**Wax esters in a Yellowstone hot spring phototrophic microbial mat at midday**

Cores from the top 5 mm of a chlorophototrophic microbial mat in the 58–62 °C effluent channel of Mushroom Spring, Yellowstone National Park, were taken at 12:30 h and frozen on site. The mat is dominated by the cyanobacterium Synechococcus and the filamentous anoxygenic phototroph Roseiflexus. Roseiflexus and related Chloroflexi store carbon and energy as long-chain wax esters. These were measured by direct GC-MS of the organic extract.

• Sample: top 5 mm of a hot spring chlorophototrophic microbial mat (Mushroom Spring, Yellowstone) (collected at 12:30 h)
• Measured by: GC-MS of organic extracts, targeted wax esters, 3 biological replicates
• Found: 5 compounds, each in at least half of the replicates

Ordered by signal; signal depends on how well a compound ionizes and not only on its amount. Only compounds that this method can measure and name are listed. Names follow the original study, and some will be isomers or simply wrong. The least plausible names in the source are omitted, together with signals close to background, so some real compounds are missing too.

{"rank": 1, "name": "WE 32:0"}
{"rank": 2, "name": "WE 31:0"}
{"rank": 3, "name": "WE 33:0"}
{"rank": 4, "name": "WE 34:0"}
{"rank": 5, "name": "WE 35:0"}

Saturated wax esters with 31 to 35 carbons were detected. The C32 species gives the strongest signal, followed by C31 and C33, and C35 is weakest. Each entry may combine iso-branched and straight-chain forms of the same carbon number.